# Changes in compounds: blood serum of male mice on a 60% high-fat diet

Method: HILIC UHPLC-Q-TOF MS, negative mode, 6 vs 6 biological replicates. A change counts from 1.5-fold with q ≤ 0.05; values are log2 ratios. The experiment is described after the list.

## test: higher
- Inosine	+3.9, 6/6 agree
- Taurocholic acid	+3.7, 6/6 agree
- Orotic acid	+2.2, 6/6 agree
- Cer 18:1;O2/24:1	+2.2, 6/6 agree
- Adenine	+1.9, 6/6 agree
- Cer 18:1;O2/16:0	+1.8, 6/6 agree
- p-Cresol	+1.7, 6/6 agree
- Phenyllactic acid	+1.7, 5/6 agree
- Indoxyl sulfate	+1.6, 6/6 agree
- Cer 18:1;O2/22:0	+1.5, 6/6 agree
- Phenylalanine	+1.4, 6/6 agree
- Citrulline	+1.4, 6/6 agree
- alpha-Tocopherol	+1.2, 6/6 agree
- Cer 18:1;O2/18:0	+1.1, 6/6 agree
- Cholesterol sulfate	+1.1, 5/6 agree
- 2-Hydroxybutyric acid	+1.0, 6/6 agree
- PI 38:6	+1.0, 6/6 agree
- Citric acid	+1.0, 6/6 agree
- PI 18:0_22:6	+0.8, 6/6 agree
- PE 18:0_18:2	+0.6, 6/6 agree

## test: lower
- Palmitoleic acid	-2.7, 6/6 agree
- Isobutyrylglycine	-1.7, 6/6 agree
- Myristic acid	-1.6, 6/6 agree
- SM 40:1;O2	-1.6, 6/6 agree
- Linoleic acid	-1.5, 6/6 agree
- Glycerophosphoric acid	-1.1, 6/6 agree
- Pentadecanoic acid	-1.1, 6/6 agree
- Palmitic acid	-1.0, 6/6 agree
- Pyruvic acid	-1.0, 6/6 agree
- PE P-16:0/22:6	-1.0, 6/6 agree
- Cytidine	-0.9, 6/6 agree
- Kynurenic acid	-0.7, 6/6 agree
- 3-Hydroxymyristic acid	-0.6, 5/6 agree

What differed: ApcMin/+ vs wild type, both on a high-fat diet. ApcMin/+ mice carry a truncating Apc mutation and develop numerous intestinal adenomas, modelling familial adenomatous polyposis. Male ApcMin/+ and wild-type C57BL/6J mice were fed a 60% fat diet and gavaged daily with water for 10 weeks from eight weeks of age. Serum was then profiled by untargeted HILIC LC-MS in negative ion mode.

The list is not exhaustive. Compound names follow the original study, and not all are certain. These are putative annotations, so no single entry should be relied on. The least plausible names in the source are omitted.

Inosine, adenine and orotic acid are higher in ApcMin/+ serum, as are several ceramides and the microbe-derived p-cresol, phenyllactic acid and indoxyl sulfate. Free fatty acids such as palmitoleic, myristic and linoleic acids are lower. Serum purine nucleosides are sensitive to blood handling, and the two genotypes may also differ in gut microbiota.